Small molecules in serum from healthy adults, positive-ion untargeted LC-MS

Serum from healthy adults, recruited as age- and sex-matched controls for a study of chronic inflammatory demyelinating polyradiculoneuropathy, was extracted with cold methanol and acetonitrile and profiled by reversed-phase UPLC coupled to high-resolution tandem mass spectrometry in positive ion mode. Compounds were annotated against spectral libraries.

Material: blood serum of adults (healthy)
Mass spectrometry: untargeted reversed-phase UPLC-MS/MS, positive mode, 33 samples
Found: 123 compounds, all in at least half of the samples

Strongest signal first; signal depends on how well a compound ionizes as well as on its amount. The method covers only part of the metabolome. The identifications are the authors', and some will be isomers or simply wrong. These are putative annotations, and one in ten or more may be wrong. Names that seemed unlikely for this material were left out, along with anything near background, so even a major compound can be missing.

Tryptophan; Phenylalanine; LPC; Carnitine; Betaine; Creatine; Choline; PC 18:1_18:1; Ornithine; Glutamine; Valine; Stachydrine; Caprylic acid; Uric acid; PC 16:0_18:1; CAR 2:0; Glycochenodeoxycholic acid; Arginine; Indole-3-acetic acid; Tyrosine; Lysine; SM 34:1;O2.
Arachidonic acid; Methionine; 5-Hydroxyindoleacetic acid; Pyroglutamic acid; CAR 10:0; CAR 10:1; PC O-16:0/20:4; Docosahexaenoic acid; Kynurenine; LPC O-16:0; Indolelactic acid; Glycocholic acid; Hippuric acid; Phenylacetylglutamine; Cortisol; gamma-Glu-Leu; Threonine; Paraxanthine; CAR 16:0; Citrulline; 2-Oxoglutaric acid; Hypoxanthine.
CAR 14:2; CAR 12:0; S1P d18:1; Theobromine; Acetoacetic acid; Histidine; Inosine; gamma-Glu-Val; Dihomo-gamma-linolenic acid; Caffeine; Uracil; Dimethylarginine; Docosapentaenoic acid; CAR 6:0; PC 16:0_16:0; Trimethylamine N-oxide; PE 18:1_18:1; Leu-Leu; Ala-Ser; Asparagine; 3-Methylhistidine; Cortisone.
Pantothenic acid; FA 22:4; Leu-Val; Serine; Theophylline; N-Acetylalanine; Bilirubin; Lithocholic acid; Adenosine; Homoarginine; Nicotinamide; Sphinganine; 5'-Methylthioadenosine; gamma-Glu-Tyr; 2-Aminoadipic acid; Xanthine; Tocopherol; Phenylacetic acid; Nicotinuric acid; N-Acetylornithine; N6-Methyllysine; 7-Methylguanine.
Asp-Tyr; 4-Acetamidobutanoic acid; 3-Methylxanthine; PC O-16:0/16:0; N2,N2-Dimethylguanosine; Corticosterone; Uridine; N-Acetylmethionine; N-Acetyltryptophan; Benzoic acid; Sphingosine; Nicotinic acid; 7-Methylxanthine; 1-Methylinosine; Serotonin; Homovanillic acid; Indoleacrylic acid; N-Acetylphenylalanine; Oleoyl ethanolamide; LPC 12:0; Imidazolelactic acid; 4-Pyridoxic acid.
Gly-Leu; Leu-Pro; Riboflavin; 5-Methyluridine; Asn-Val; 4-Guanidinobutanoic acid; N-Acetylleucine; Urocanic acid; His-Pro; 1,3,7-Trimethyluric acid; Cotinine; Arg-Phe; MG 18:1.

Aromatic amino acids lead, with lysophosphatidylcholines, carnitine and betaine close behind. A series of acylcarnitines from acetyl to palmitoyl chains appears, as do several phosphatidylcholines. Caffeine with paraxanthine and theobromine, the citrus betaine stachydrine and the nicotine metabolite cotinine mark diet and smoking habits of individual donors.